Title: Metabolites detected in gill tissue of the ark shell Scapharca subcrenata (positive-mode LC-MS)

Gills were taken from wild and heat-selected ark shells (Scapharca subcrenata), a marine bivalve, kept at 18 °C or held for 24 or 96 hours at 32 °C. The heat-selected animals were survivors of repeated high-temperature exposures. Compounds identified across all samples by reverse-phase liquid chromatography with positive-mode mass spectrometry are listed here.

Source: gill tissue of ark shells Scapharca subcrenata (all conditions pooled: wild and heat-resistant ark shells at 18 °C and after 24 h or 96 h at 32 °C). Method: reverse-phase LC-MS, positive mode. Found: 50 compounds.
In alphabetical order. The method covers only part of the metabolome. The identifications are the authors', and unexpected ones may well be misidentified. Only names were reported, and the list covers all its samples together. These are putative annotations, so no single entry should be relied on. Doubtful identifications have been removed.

- 2-Oxoglutaric acid
- 5'-Methylthioadenosine
- Adenine
- Adenosine
- Arachidonic acid
- Arginine
- Asparagine
- Aspartic acid
- Betaine
- CAR 16:0
- CAR 2:0
- Carnitine
- CDP-choline
- Cytosine
- dAMP
- Deoxyadenosine
- Deoxyguanosine
- DOPA
- Glutamic acid
- Glutamine
- GMP
- Hypotaurine
- Hypoxanthine
- IMP
- Inosine
- Isoleucine
- Kynurenine
- Lysine
- N6,N6,N6-Trimethyllysine
- Nicotinic acid
- Octopine
- Ornithine
- Phenylalanine
- Proline
- Pyroglutamic acid
- Riboflavin
- Serine
- Sphinganine
- Taurine
- Tauropine
- Threonine
- Thymidine
- Trigonelline
- Trimethylamine N-oxide
- Tryptophan
- UDP-N-acetylglucosamine
- Uracil
- Uridine
- Xanthine
- Xanthosine

Several organic osmolytes typical of marine invertebrates are present: betaine, trimethylamine N-oxide, taurine and hypotaurine. So are the opines octopine and tauropine, which form during anaerobic metabolism. Carnitine and acylcarnitines point to fatty acid transport into mitochondria, and some vitamins, such as riboflavin, may partly come from the microalgal feed.